**PA 18:2_18:3**

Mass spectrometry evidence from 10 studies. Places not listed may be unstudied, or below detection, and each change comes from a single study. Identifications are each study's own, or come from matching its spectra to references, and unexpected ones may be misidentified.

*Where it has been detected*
- seed (Camellia weiningensis) — 1 study
- pistil (Clematis) — 1 study
- hypocotyl (Cucurbita moschata) — 1 study
- fruit (Fragaria × ananassa) — 1 study
- mycelium (Glomerella cingulata) — 1 study
- flower bud (Malus domestica) — 1 study
- leaf (Nicotiana tabacum) — 1 study
- seedling (Oryza sativa) — 1 study
- seed (Vicia faba) — 1 study
- berry (Vitis vinifera) — 1 study

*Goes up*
- vegetable cultivar TongCanXian No.7 vs grain cultivar QiDou No.2, both at 30 days after anthesis — developing seeds of Vicia faba — 2.1x (n=6)

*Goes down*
- 45 vs 30 days after anthesis, vegetable cultivar TongCanXian No.7 — developing seeds of Vicia faba — 7.4x (n=6)
- vegetable cultivar TongCanXian No.7 vs grain cultivar QiDou No.2, both at 45 days after anthesis — developing seeds of Vicia faba — 3.3x (n=6)